## Arabidopsis thaliana med25 mutant leaves: Pseudomonas syringae infection versus mock at 72 hours (LC-MS negative mode)

Arabidopsis plants lacking the Mediator subunit MED25, which is involved in jasmonate-dependent transcription and confers increased resistance to Pseudomonas syringae when absent, were leaf-infiltrated with P. syringae pv. tomato DC3000 or a buffer mock. Leaves were harvested three days later and analysed by reverse-phase LC-MS in negative ion mode.

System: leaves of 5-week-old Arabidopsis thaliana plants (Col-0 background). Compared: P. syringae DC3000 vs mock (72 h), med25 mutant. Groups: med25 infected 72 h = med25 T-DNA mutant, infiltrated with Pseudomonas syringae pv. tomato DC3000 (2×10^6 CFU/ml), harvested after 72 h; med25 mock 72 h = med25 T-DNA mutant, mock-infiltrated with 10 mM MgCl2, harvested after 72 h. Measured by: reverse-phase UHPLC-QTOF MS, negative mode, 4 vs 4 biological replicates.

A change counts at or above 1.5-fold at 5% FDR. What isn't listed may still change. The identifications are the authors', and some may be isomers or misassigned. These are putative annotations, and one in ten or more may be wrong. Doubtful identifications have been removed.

Of 33 compounds tested, 9 were higher and none lower in “med25 infected 72 h” than in “med25 mock 72 h”.

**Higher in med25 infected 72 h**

| molecule | fold |
| --- | --- |
| (3,4,5,6-Tetrahydroxyoxan-2-yl)methyl 4-hydroxybenzoate | 3.6× |
| Inosine | 2.8× |
| 2,4-Dihydroxybenzoic acid | 2.6× |
| 7-epi-12-Hydroxyjasmonic acid glucoside | 2.4× |
| Malic acid | 1.9× |
| Salicylic acid | 1.8× |
| Threonic acid | 1.7× |
| Glutaric acid | 1.7× |
| 3-Hydroxyisovaleric acid | 1.5× |

The changes detected are increases, led by a 4-hydroxybenzoic acid glucose ester, inosine and 2,4-dihydroxybenzoic acid, with salicylic acid and a hydroxylated jasmonic acid glucoside also rising. These benzoic acid derivatives point to activation of salicylate-related metabolism.